Title: 4-p-Coumaroylquinic acid

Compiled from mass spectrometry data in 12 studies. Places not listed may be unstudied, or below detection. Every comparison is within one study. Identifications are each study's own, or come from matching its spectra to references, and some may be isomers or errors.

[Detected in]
  leaf (Camellia sinensis)  2 studies
  leaf (Chimonobambusa quadrangularis)  1 study
  leaf (Epimedium brevicornu)  1 study
  leaf (Ginkgo biloba)  1 study
  leaf (Kandelia obovata)  1 study
  leaf (Nicotiana benthamiana)  1 study
  leaf (Nicotiana tabacum with Bacillus velezensis)  1 study
  leaf (Nicotiana tabacum)  1 study
  leaf (Populus deltoides)  1 study
  phloem (Populus deltoides)  1 study
  berry (Ribes nigrum)  1 study
  fruit (Solanum lycopersicum)  1 study

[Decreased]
  Epimedium brevicornu leaf material for solid-state fermentation | after vs before solid-state fermentation with Aspergillus cristatus | 25x (n=3)